## Mouse liver metabolites by diet and hepatocyte Klb deletion, positive-ion LC-MS

Floxed Klb mice, with or without hepatocyte-specific deletion of the gene, received a control or a high-fat diet for 17 weeks before their livers were profiled. β-Klotho is the co-receptor that lets hepatocytes respond to FGF21 and FGF15/19, hormones that regulate lipid and bile acid metabolism. The analysis used untargeted reversed-phase LC-MS in positive ion mode.

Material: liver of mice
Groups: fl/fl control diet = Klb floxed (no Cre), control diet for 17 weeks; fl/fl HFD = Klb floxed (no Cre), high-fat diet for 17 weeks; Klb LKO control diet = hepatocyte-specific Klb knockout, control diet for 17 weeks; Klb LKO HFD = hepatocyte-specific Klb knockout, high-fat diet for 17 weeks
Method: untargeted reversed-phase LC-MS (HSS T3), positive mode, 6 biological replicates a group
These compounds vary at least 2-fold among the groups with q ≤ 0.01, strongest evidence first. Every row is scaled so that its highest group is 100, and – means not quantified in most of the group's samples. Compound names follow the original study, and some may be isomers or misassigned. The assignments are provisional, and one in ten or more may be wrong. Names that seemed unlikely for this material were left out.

4'-Phosphopantothenic acid	fl/fl control diet = 2, fl/fl HFD = 64, Klb LKO control diet = 5, Klb LKO HFD = 100
PE 18:1_18:1	fl/fl control diet = 4, fl/fl HFD = 100, Klb LKO control diet = 11, Klb LKO HFD = 87
GMP	fl/fl control diet = 100, fl/fl HFD = 7, Klb LKO control diet = 86, Klb LKO HFD = 6
LPC 17:0	fl/fl control diet = 100, fl/fl HFD = 29, Klb LKO control diet = 95, Klb LKO HFD = 3
Kynurenic acid	fl/fl control diet = 7, fl/fl HFD = 100, Klb LKO control diet = 71, Klb LKO HFD = 77
CAR 16:0	fl/fl control diet = 86, fl/fl HFD = 27, Klb LKO control diet = 100, Klb LKO HFD = 7
LPC 16:1	fl/fl control diet = 71, fl/fl HFD = 27, Klb LKO control diet = 100, Klb LKO HFD = 5
Corticosterone	fl/fl control diet = 100, fl/fl HFD = 12, Klb LKO control diet = 76, Klb LKO HFD = 24
Glutathione	fl/fl control diet = 71, fl/fl HFD = 20, Klb LKO control diet = 100, Klb LKO HFD = 15
Glutathione disulfide	fl/fl control diet = 100, fl/fl HFD = 34, Klb LKO control diet = 31, Klb LKO HFD = 14
CAR 3:0	fl/fl control diet = 20, fl/fl HFD = 88, Klb LKO control diet = 35, Klb LKO HFD = 100
Aspartic acid	fl/fl control diet = 89, fl/fl HFD = 40, Klb LKO control diet = 100, Klb LKO HFD = 22
gamma-Glu-Leu	fl/fl control diet = 95, fl/fl HFD = 60, Klb LKO control diet = 100, Klb LKO HFD = 20
Guanosine	fl/fl control diet = 100, fl/fl HFD = 54, Klb LKO control diet = 82, Klb LKO HFD = 21
LPE 18:2	fl/fl control diet = 48, fl/fl HFD = 100, Klb LKO control diet = 29, Klb LKO HFD = 91
Kynurenine	fl/fl control diet = 38, fl/fl HFD = 70, Klb LKO control diet = 35, Klb LKO HFD = 100
CAR 5:0	fl/fl control diet = 82, fl/fl HFD = 66, Klb LKO control diet = 100, Klb LKO HFD = 38
Ornithine	fl/fl control diet = 71, fl/fl HFD = 100, Klb LKO control diet = 36, Klb LKO HFD = 50
Tyrosine	fl/fl control diet = 45, fl/fl HFD = 100, Klb LKO control diet = 70, Klb LKO HFD = 94

Most varying rows split by diet rather than genotype. GMP, corticosterone, LPC 17:0 and palmitoylcarnitine are high on the control diet in both genotypes, while 4'-phosphopantothenic acid and PE 18:1_18:1 are high on the high-fat diet. Kynurenic acid stands out as low only in floxed livers on the control diet.